# Metabolites in serum of control male Sprague-Dawley rats, positive-ion LC-MS

Serum was taken from the abdominal aorta of anaesthetised male Sprague-Dawley rats that served as controls in a study of monosodium urate-induced gouty arthritis and moxibustion. Instead of urate crystals, these rats received saline injected into the right ankle, and they were handled like the treated groups but were not given moxibustion. Small molecules were extracted with acetonitrile-methanol and profiled by reverse-phase UHPLC-MS in positive-ion mode.

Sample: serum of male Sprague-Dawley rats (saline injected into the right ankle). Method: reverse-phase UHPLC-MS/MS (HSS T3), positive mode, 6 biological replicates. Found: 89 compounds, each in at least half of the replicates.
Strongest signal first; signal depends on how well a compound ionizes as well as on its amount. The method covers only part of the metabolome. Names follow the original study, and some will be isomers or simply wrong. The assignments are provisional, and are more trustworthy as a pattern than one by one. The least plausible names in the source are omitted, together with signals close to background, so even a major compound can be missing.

PC 18:0_20:4; PC 18:0_18:2; PC 16:0_20:4; PC 16:0_18:2; LPC 16:0; PC 16:0_18:1; LPC 20:4; PC 18:0_20:3; LPC 22:6; LPC 18:1; PC 18:0_22:5; LPC 17:0; PC 16:0_16:0; PC 16:0_20:3; Isoleucine; SM 18:1;O2/16:1; LPC 16:1; LPC 14:0; Valine; LPC 15:0; LPC 18:3; LPC O-16:0; LPE 18:0; CAR 4:0; PC P-16:0/20:4; Carnitine.
CAR 16:0; LPE 16:0; Corticosterone; Proline; PC O-16:0p_22:6; LPE P-16:0; S1P; DG 18:0_18:2; CAR 5:0; 5-Hydroxyindoleacetic acid; N1-Methyl-2-pyridone-5-carboxamide; SM 18:1;O2/14:0; Stachydrine; Glycerophosphocholine; LPE P-18:0; LPC 22:4; gamma-Glu-Leu; DG 18:1_18:2; CAR 14:0; Lysine; Spermidine; Phenylacetylglycine; CAR 3:0; CAR 6:0; N2-Acetylornithine; Cytidine.
Sphinganine 1-phosphate; Asp-Ile; CAR 12:0; Glutamic acid; Trigonelline; 5'-Methylthioadenosine; Sphinganine; Indole-3-propionic acid; Phe-Ile; Riboflavin; Deoxycytidine; gamma-Glu-Tyr; Asp-Leu; Nicotinamide; Tauroursodeoxycholic acid; Ala-Ile; Ornithine; CAR 10:0; Pro-Val; Glu-Tyr; Indolelactic acid; gamma-Glu-Val; beta-Muricholic acid; Methionine sulfoxide; Ile-Leu; N-Acetylglutamic acid.
Kynurenic acid; Retinol; gamma-Glu-Gly; Pyridoxal; N8-Acetylspermidine; N-Acetylphenylalanine; Xanthine; Pseudouridine; Propionylglycine; Val-Ile; Glycine.

Phosphatidylcholines dominate, mainly species carrying arachidonic or linoleic acid, followed by lysophosphatidylcholines and a series of acylcarnitines. Corticosterone, the main glucocorticoid of rodents, is detected. Stachydrine most likely comes from the plant-based chow. Trigonelline may come from the chow or from niacin metabolism.